== Polar metabolites in tubers of late-maturing versus early-maturing diploid potato lines (Solanum tuberosum) ==

Two ungrafted diploid potato lines that differ in maturity were compared: the late-maturing CE3027 and the early-maturing CE3130. Tubers were harvested at the end of each line's vegetation period, so the late line's tubers were collected later. Polar metabolites in slices of unpeeled tubers were measured by gas chromatography-mass spectrometry.

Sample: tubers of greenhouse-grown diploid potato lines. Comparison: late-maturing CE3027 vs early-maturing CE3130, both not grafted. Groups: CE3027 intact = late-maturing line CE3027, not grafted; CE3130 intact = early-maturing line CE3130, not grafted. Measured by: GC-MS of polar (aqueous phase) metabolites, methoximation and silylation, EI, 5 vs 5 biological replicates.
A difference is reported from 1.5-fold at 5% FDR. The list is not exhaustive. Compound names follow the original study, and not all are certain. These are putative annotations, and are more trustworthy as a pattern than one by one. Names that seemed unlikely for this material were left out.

Of 59 compounds compared, 14 were higher and 11 lower in “CE3027 intact” than in “CE3130 intact”.

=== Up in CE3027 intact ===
Compound	Fold change	Replicates agreeing
Galactinol	17×	5/5
Glucuronic acid	5.9×	5/5
Tyrosine	3.9×	5/5
myo-Inositol	3.1×	5/5
Glucaric acid	3.1×	5/5
3-Deoxyhexonic acid	2.6×	5/5
Proline	2.3×	5/5
Sorbitol	2.1×	5/5
Glucose 6-phosphate	1.9×	5/5
Caffeic acid	1.9×	5/5
2-Oxoglutaric acid	1.8×	5/5
Malic acid	1.8×	5/5
Gluconolactone	1.6×	5/5

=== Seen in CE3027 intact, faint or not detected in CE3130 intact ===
Compound	Replicates detected
Tryptophan	5/5

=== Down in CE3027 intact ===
Name	Fold change	Replicates agreeing
Mannitol	7.9×	4/4
Glutamine	5.6×	5/5
Asparagine	3.4×	5/5
beta-Alanine	3.1×	3/3
Dihydrouracil	2.6×	5/5
Lauric acid	2.4×	5/5
3-Amino-2-piperidone	2.2×	5/5
Lysine	2.2×	4/5
Aspartic acid	1.9×	5/5
Threonine	1.7×	5/5
Putrescine	1.5×	5/5

Galactinol, myo-inositol, glucuronic and glucaric acids are higher in the late line. Glutamine, asparagine, beta-alanine and dihydrouracil are higher in the early line. Differences in maturity and harvest date, not genotype alone, may contribute.